## Tramadol

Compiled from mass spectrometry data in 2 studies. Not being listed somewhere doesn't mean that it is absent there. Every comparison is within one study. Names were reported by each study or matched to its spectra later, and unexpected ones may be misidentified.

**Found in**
- blood plasma (Homo sapiens) | 1 study

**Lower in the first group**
- acute GvHD onset vs no GvHD, both after allogeneic stem cell transplant [EDTA blood plasma of adults]: 1.6x (n=12)
- transplant recipients at acute GvHD onset vs healthy sibling donors [EDTA blood plasma of adults]: 1.9x (n=12)